Synaptic-junction lipids in C57BL/6J mice housed in an enriched versus a standard environment

An enriched environment gives mice larger cages with toys, running wheels and more companions. This is known to stimulate synapse formation and plasticity in the brain. Synaptic junctions, the detergent-resistant pre- and postsynaptic membrane complexes, were isolated from the brains of enriched and standard-housed mice. Their positive-mode lipids, including sphingomyelins, ceramides and acylglycerols, were compared by direct-infusion shotgun mass spectrometry.

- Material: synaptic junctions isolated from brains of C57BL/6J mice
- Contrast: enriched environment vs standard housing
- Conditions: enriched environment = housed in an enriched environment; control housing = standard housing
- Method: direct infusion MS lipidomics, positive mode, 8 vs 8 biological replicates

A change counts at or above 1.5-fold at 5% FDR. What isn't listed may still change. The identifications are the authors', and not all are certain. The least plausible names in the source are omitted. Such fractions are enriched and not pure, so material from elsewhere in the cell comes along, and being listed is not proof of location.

Of 40 compounds compared, 3 were higher and 2 lower in “enriched environment” than in “control housing”.

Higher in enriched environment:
- TG 60:10	1.9-fold, 8/8 agree, q=0.02
- TG 56:4	1.9-fold, 8/8 agree, q=0.02
- TG 56:6	1.6-fold, 8/8 agree, q=0.008

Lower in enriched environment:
- SM 40:1	2.7-fold, 8/8 agree, q=0.008
- SM 42:2	1.8-fold, 8/8 agree, q=0.008

The species that rose are long, polyunsaturated triacylglycerols (TG 56:4, 56:6 and 60:10). Those that fell are very-long-chain sphingomyelins (SM 40:1 and 42:2). All five are minor species in this fraction. Triacylglycerol in a synaptic preparation may partly come from non-synaptic lipid stores.